Title: Serum metabolite changes in female mice fed 150 g/kg wheat germ extract (positive-mode LC-MS)

Adult female C57BL/6 mice received either 150 g/kg spermidine-rich wheat germ extract in their diet or a control diet for 12 weeks. Serum was then profiled by untargeted reverse-phase LC-MS in positive ion mode. The extract supplies the polyamine spermidine along with other wheat germ constituents.

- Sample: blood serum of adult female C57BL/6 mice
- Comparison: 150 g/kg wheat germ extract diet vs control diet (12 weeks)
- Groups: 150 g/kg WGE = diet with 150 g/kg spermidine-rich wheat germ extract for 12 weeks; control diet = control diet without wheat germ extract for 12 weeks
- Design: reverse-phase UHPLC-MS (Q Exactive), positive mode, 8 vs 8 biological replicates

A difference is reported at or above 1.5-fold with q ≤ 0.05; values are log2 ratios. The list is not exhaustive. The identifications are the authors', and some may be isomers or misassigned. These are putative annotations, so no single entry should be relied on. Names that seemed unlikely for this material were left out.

Of 71 compounds compared, 2 were higher and 1 lower in “150 g/kg WGE” than in “control diet”.

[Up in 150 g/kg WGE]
- Ergothioneine — +3.1, 8/8 agree
- N8-Acetylspermidine — +0.8, 8/8 agree

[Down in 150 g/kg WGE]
- Glycerophosphocholine — -0.9, 8/8 agree

Ergothioneine, which comes only from the diet, is strongly higher. N8-acetylspermidine, a product of spermidine catabolism, is also raised, consistent with the extra polyamine intake. Glycerophosphocholine, a breakdown product of phosphatidylcholine, is lower.